4-Pyridoxic acid

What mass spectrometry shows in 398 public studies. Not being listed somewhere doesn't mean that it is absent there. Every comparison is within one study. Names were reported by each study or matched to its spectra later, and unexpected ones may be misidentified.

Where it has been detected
- feces (Mus musculus) — 45 studies
- blood plasma (Homo sapiens) — 35 studies
- blood serum (Homo sapiens) — 33 studies
- blood serum (Mus musculus) — 32 studies
- feces (Homo sapiens) — 28 studies
- liver (Mus musculus) — 21 studies
- urine (Homo sapiens) — 13 studies
- cecal contents (Mus musculus) — 13 studies
- blood plasma (Mus musculus) — 10 studies
- colon contents (Mus musculus) — 9 studies
- blood serum (Rattus norvegicus) — 8 studies
- cecal contents (Gallus gallus) — 5 studies
- intestinal contents (Mus musculus) — 5 studies
- blood plasma (Rattus norvegicus) — 5 studies
- feces (Rattus norvegicus) — 5 studies
- blood serum (Bos taurus) — 4 studies
- feces (Bos taurus) — 4 studies
- brain (Mus musculus) — 4 studies
- cecal contents (Rattus norvegicus) — 4 studies
- blood serum (Sus scrofa) — 4 studies
- blood plasma (Bos taurus) — 3 studies
- rumen fluid (Bos taurus) — 3 studies
- milk (Bos taurus) — 3 studies
- breast milk (Homo sapiens) — 3 studies
- colon (Mus musculus) — 3 studies
- liver (Rattus norvegicus) — 3 studies
- blood plasma (Sus scrofa) — 3 studies
- feces (Sus scrofa) — 3 studies
- rectal contents (Bos taurus) — 2 studies
- head (Drosophila melanogaster) — 2 studies
- blood plasma (Gallus gallus) — 2 studies
- lung (Mus musculus) — 2 studies
- heart (Mus musculus) — 2 studies
- gastrocnemius muscle (Mus musculus) — 2 studies
- quadriceps muscle (Mus musculus) — 2 studies
- liver (Oncorhynchus mykiss) — 2 studies
- grain (Oryza sativa) — 2 studies
- milk (Sus scrofa) — 2 studies
- intestinal contents (Acrossocheilus fasciatus) — 1 study
- leaf (Amaranthus caudatus) — 1 study
- seed (Amaranthus caudatus) — 1 study
- leaf (Amaranthus cruentus) — 1 study
- seed (Amaranthus cruentus) — 1 study
- leaf (Amaranthus hypochondriacus) — 1 study
- seed (Amaranthus hypochondriacus) — 1 study
- feces (Andrias davidianus) — 1 study
- cultured cells (Auxenochlorella pyrenoidosa) — 1 study
- taproot (Beta vulgaris) — 1 study
- lung (Bos grunniens) — 1 study
- liver (Bos grunniens) — 1 study
- rumen fluid (Bos grunniens) — 1 study
- milk (Bos grunniens) — 1 study
- jejunum (Bos grunniens) — 1 study
- jejunum (Bos grunniens with Escherichia coli) — 1 study
- jejunum (Bos grunniens with Escherichia coli with Pediococcus pentosaceus) — 1 study
- liver (Bos taurus) — 1 study
- rumen epithelium (Bos taurus) — 1 study
- colostrum (Bos taurus) — 1 study
- milk (Bubalus bubalis) — 1 study
- rectal contents (Capra hircus) — 1 study
- rumen fluid (Capra hircus) — 1 study
- milk (Capra hircus) — 1 study
- feces (Capra hircus) — 1 study
- ovary (Capra hircus) — 1 study
- uterus (Capra hircus) — 1 study
- feces (Cervus elaphus) — 1 study
- intestine (Ctenopharyngodon idella) — 1 study
- intestinal contents (Cyprinus carpio) — 1 study
- whole body (Drosophila melanogaster) — 1 study
- milk (Equus caballus) — 1 study
- blood plasma (Equus caballus) — 1 study
- feces (Felis catus) — 1 study
- ileal contents (Gallus gallus) — 1 study
- blood plasma (Gallus gallus with Mycoplasma synoviae) — 1 study
- cecum (Gallus gallus) — 1 study
- feces (Gallus gallus) — 1 study
- liver (Gallus gallus) — 1 study
- subcutaneous adipose tissue (Gallus gallus domesticus) — 1 study
- HEK293 cells (Homo sapiens) — 1 study
- liver (Homo sapiens) — 1 study
- carotid atherosclerotic plaque (Homo sapiens) — 1 study
- seminal plasma (Homo sapiens) — 1 study
- vagina (Homo sapiens) — 1 study
- colostrum (Homo sapiens) — 1 study
- blood (Homo sapiens) — 1 study
- dried blood spot (Homo sapiens) — 1 study
- saliva (Homo sapiens) — 1 study
- cerebrospinal fluid (Homo sapiens) — 1 study
- kidney (Homo sapiens) — 1 study
- Ramos cells (Homo sapiens) — 1 study
- PC-3M cells (Homo sapiens) — 1 study
- patient-derived xenograft tumor (Homo sapiens with Mus musculus) — 1 study
- meconium (Homo sapiens) — 1 study
- uterine fluid (Homo sapiens) — 1 study
- SCC13 cells (Homo sapiens) — 1 study
- semen (Homo sapiens) — 1 study
- MCF-7 cells (Homo sapiens) — 1 study
- glioblastoma xenograft (Homo sapiens with Mus musculus) — 1 study
- ascending aorta (Homo sapiens) — 1 study
- colorectum (Homo sapiens) — 1 study
- pancreas (Homo sapiens) — 1 study
- Panc 10.05 cells (Homo sapiens) — 1 study
- ISE6 cells (Ixodes scapularis) — 1 study
- ISE6 cells (Ixodes scapularis with Anaplasma phagocytophilum) — 1 study
- ISE6 cells (Ixodes scapularis with Borrelia burgdorferi) — 1 study
- ISE6 cells (Ixodes scapularis with Rickettsia buchneri) — 1 study
- anterior insular cortex (Macaca fascicularis) — 1 study
- parietal cortex (Macaca fascicularis) — 1 study
- primary visual cortex (Macaca fascicularis) — 1 study
- colon (Macaca fascicularis) — 1 study
- intestinal contents (Micropterus salmoides) — 1 study
- cecal contents (Mus musculus with Clostridioides difficile) — 1 study
- duodenal contents (Mus musculus) — 1 study
- jejunal contents (Mus musculus) — 1 study
- ileal contents (Mus musculus) — 1 study
- feces (Mus musculus with Romboutsia ilealis) — 1 study
- feces (Mus musculus with Chlamydia muridarum) — 1 study
- heart left ventricle (Mus musculus) — 1 study
- jejunum (Mus musculus) — 1 study
- feces (Mus musculus with Limosilactobacillus fermentum) — 1 study
- intestine (Mus musculus) — 1 study
- colorectal tumor (Mus musculus) — 1 study
- subcutaneous adipose tissue (Mus musculus) — 1 study
- colonic contents (Mus musculus) — 1 study
- gut contents (Mus musculus) — 1 study
- intestinal contents (Mus musculus with Escherichia coli) — 1 study
- visceral white adipose tissue (Mus musculus) — 1 study
- urine (Mus musculus) — 1 study
- prostate (Mus musculus) — 1 study
- placenta (Mus musculus) — 1 study
- fetal serum (Mus musculus) — 1 study
- cerebral cortex (Mus musculus) — 1 study
- kidney (Mus musculus) — 1 study
- peritoneal macrophages (Mus musculus) — 1 study
- striatum (Mus musculus) — 1 study
- testis (Mus musculus) — 1 study
- blood serum (Oreochromis niloticus) — 1 study
- blood plasma (Oryctolagus cuniculus) — 1 study
- longissimus dorsi muscle (Oryctolagus cuniculus) — 1 study
- rumen fluid (Ovis aries) — 1 study
- blood serum (Ovis aries) — 1 study
- feces (Ovis aries) — 1 study
- longissimus dorsi muscle (Ovis aries) — 1 study
- milk (Ovis aries) — 1 study
- feces (Panthera tigris altaica) — 1 study
- esophagus (Rattus norvegicus) — 1 study
- kidney (Rattus norvegicus) — 1 study
- intestinal contents (Rattus norvegicus) — 1 study
- urine (Rattus norvegicus) — 1 study
- left ventricle (Rattus norvegicus) — 1 study
- feces (Rhinolophus ferrumequinum) — 1 study
- intestinal contents (Siniperca chuatsi) — 1 study
- biceps femoris muscle (Sus scrofa) — 1 study
- cecal content (Sus scrofa) — 1 study
- cervix (Sus scrofa) — 1 study
- endometrium (Sus scrofa) — 1 study
- colon contents (Sus scrofa) — 1 study
- heart (Sus scrofa) — 1 study
- feces (Taeniopygia guttata) — 1 study
- feces (Trachemys scripta elegans) — 1 study
- leaf (Vitis vinifera) — 1 study
- compost (microbial community) — 1 study
- supragingival dental plaque (microbial community with Homo sapiens) — 1 study

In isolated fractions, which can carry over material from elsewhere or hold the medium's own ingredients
- root apoplastic fluid, culture medium (Brassica rapa with Pseudomonas sp.) — 1 study
- urine, extracellular vesicles (Homo sapiens) — 1 study
- glioblastoma stem cells, culture medium (Homo sapiens) — 1 study
- glioblastoma stem cells, culture medium (Homo sapiens with Rattus norvegicus) — 1 study
- HepaRG cells, culture medium (Homo sapiens) — 1 study
- MSIE cells, culture medium (Mus musculus) — 1 study
- brain organoids, culture medium (Rattus norvegicus) — 1 study
- hepatocytes, culture medium (Rattus norvegicus) — 1 study

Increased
- transplant recipients at acute GvHD onset vs healthy sibling donors, in EDTA blood plasma of adults: 5.4-fold (n=12)
- transplant recipients without GVHD (day 90) vs healthy sibling donors, in human EDTA blood plasma from adults in HLA-identical sibling stem cell transplant pairs: 2.4-fold (n=30)
- transplant recipients at acute GVHD onset vs healthy sibling donors, in human EDTA blood plasma from adults in HLA-identical sibling stem cell transplant pairs: 3-fold (n=26)
- natural bodybuilders vs untrained men, at rest, in venous blood serum of healthy adult men: 1.6-fold (n=7)
- experimental NEC vs healthy control, in blood serum of 13-day-old neonatal mice: 2.7-fold (n=4)
- chronic kidney disease vs healthy, in human serum: 2.5-fold (n=9)
- critical vs asymptomatic COVID-19, in serum of adult COVID-19 patients without major comorbidities: 5.2-fold (n=5)
- high-fat diet vs control diet, both Hi-MYC, in blood serum of 24-week-old FVB mice: 1.9-fold (n=6)
- high humidity (7 days) vs standard humidity, in serum of male Sprague-Dawley rats: 1.8-fold (n=6)
- Coxsackievirus A6 infection (5 dpi) vs uninfected, in brain of ICR mice: 1.6-fold (n=6)
- embryonic day 19.5 vs 15.5, in brain of mouse embryos in late gestation: 26-fold (n=6)
- postnatal day 56 vs postnatal day 21, vehicle-treated, in mid-brain segment including basal ganglia of C57BL/6 mice: 2.4-fold (n=6)
- 12 months vs 6 months, vaginally delivered non-allergic infants, in feces of human infants at risk of allergy: 1.9-fold (n=39)
- antibiotic treatment vs none, both PRV-infected (2 dpi), in feces of mice: 1.5-fold (n=4)
- wild vs captive red deer, in feces of Gansu red deer (Cervus elaphus kansuensis): 2.6-fold (n=6)
- Yulin Tong Bu formula vs no treatment, both in PCOS model mice, in feces of female C57BL/6 mice: 4-fold (n=6)
- hd4 mutant vs wild type, in dehusked grain of Hassawi red rice (Oryza sativa): 1.7-fold (n=3)
- embryonic day 19.5 vs 15.5, in liver of mouse embryos in late gestation: 68-fold (n=6)
- high-fat diet vs control diet (17 weeks), Klb floxed mice, in liver of mice: 3.7-fold (n=6)
- embryonic day 19.5 vs 15.5, in placenta of mouse embryos in late gestation: 82-fold (n=6)

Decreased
- thoracic aortic aneurysm vs non-diseased aorta, in surgically resected human ascending aorta tissue: 5.2-fold (n=21)
- spontaneously hypertensive rats vs Wistar-Kyoto rats, in blood plasma of 40-week-old rats: 4.7-fold (n=6)
- B. infantis YLGB-1496 low dose vs saline, both with experimental NEC, in blood serum of 13-day-old neonatal mice: 2.4-fold (n=4)
- high-fat diet vs normal diet, both with LPS, in blood serum of LPS-treated mice: 1.8-fold (n=6)
- high-fat diet vs normal chow, both under normal light/dark cycle, in cecal contents of male C57BL/6J mice: 1.7-fold (n=6)
- antibiotic cocktail vs none, both with EPA, in colonic contents of mice: 1.7-fold (n=6)
- vancomycin vs none, both with DHA, in colonic contents of mice: 1.7-fold (n=6)
- cefoperazone in drinking water vs clean water, in feces of mice: 1.8-fold (n=5)
- podophyllotoxin vs control, in colonic feces of Sprague-Dawley rats: 2.8-fold (n=7)
- DSS-induced colitis vs untreated control, in feces of adult C57BL/6J mice: 2.7-fold (n=8)
- high-dose Zhuyu pill (1.2 g/kg) vs untreated, both with ANIT cholestasis, in feces of male Sprague-Dawley rats: 1.6-fold (n=6)
- PCOS model (high-fat diet + DHEA) vs normal chow + vehicle, in feces of female C57BL/6 mice: 7-fold (n=5)
- subarachnoid hemorrhage vs sham (24 h), in colon feces of adult male C57BL/6J mice: 2.4-fold (n=7)
- antibiotic treatment vs untreated, in feces of female C57BL/6J mice: 4.9-fold (n=8)
- nicotinamide riboside (1 mM, 24 h) vs vehicle, both in WRN knockdown, in culture medium conditioned for 24 h by human primary fibroblasts: 2-fold (n=3)
- high sugar diet (7 days) vs control diet, both refed with glucose, in heads of adult male Drosophila melanogaster (w1118CS): 2.9-fold (n=5)
- fumin mutant vs iso31 control, in heads of mixed-sex adult Drosophila melanogaster on the iso31 background: 1.9-fold (n=5)
- myocardial ischemia-reperfusion (infarct border zone) vs sham, in left ventricular myocardium of male C57BL/6J mice: 1.8-fold (n=8)
- ccRCC tumour vs adjacent normal kidney, in surgically resected human kidney tissue from clear cell renal cell carcinoma patients: 11-fold (n=11)
- unilateral ischemia-reperfusion vs sham surgery (day 10), in kidney of adult male C57BL/6 mice: 8-fold (n=4)
- LPS-induced acute lung injury vs PBS, in lung tissue of mice: 1.5-fold (n=10)
- ultra-processed diet vs unprocessed diet (2 weeks each, crossover), in urine (spot and 24-h) of adults in an inpatient feeding trial: 1.6-fold (n=20)
- high sugar diet (7 days) vs control diet, both fasted, in bodies (thorax and abdomen) of adult male Drosophila melanogaster (w1118CS): 2.9-fold (n=5)
- high sugar diet (7 days) vs control diet, both refed with glucose, in bodies (thorax and abdomen) of adult male Drosophila melanogaster (w1118CS): 5.7-fold (n=5)

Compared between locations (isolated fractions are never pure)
- colonic vs duodenal contents, control mice, in Mus musculus: 5.3-fold higher (n=6)